## Effect of 2-deoxyglucose on adenine nucleotides in human UVW glioblastoma cells

Human UVW glioblastoma cells expressing a noradrenaline transporter transgene were treated for 24 h with 2.5 mM 2-deoxyglucose or left untreated. 2-Deoxyglucose is taken up like glucose and phosphorylated by hexokinase, but the product cannot proceed through glycolysis, so the drug starves cells of glycolytic ATP. Polar metabolites were measured by HILIC LC-MS in positive ion mode.

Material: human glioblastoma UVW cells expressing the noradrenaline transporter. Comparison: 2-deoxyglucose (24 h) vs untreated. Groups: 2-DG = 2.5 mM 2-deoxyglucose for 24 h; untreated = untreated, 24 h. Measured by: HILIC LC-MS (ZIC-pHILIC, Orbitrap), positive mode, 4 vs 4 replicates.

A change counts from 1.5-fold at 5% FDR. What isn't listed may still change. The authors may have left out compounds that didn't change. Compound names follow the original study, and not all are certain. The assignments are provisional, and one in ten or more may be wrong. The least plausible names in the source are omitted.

Of 7 compounds tested, none was higher and 4 lower in “2-DG” than in “untreated”.

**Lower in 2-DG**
AMP: 4.2×, 4/4 agree, q=0.001; ADP: 3×, 4/4 agree, q=0.0003; ATP: 2.4×, 4/4 agree, q=8e-05; Adenine: 1.9×, 4/4 agree, q=0.0005.

All four adenine compounds fall, AMP most strongly and adenine least. This fits reduced energy production, though only a small set of compounds was reported.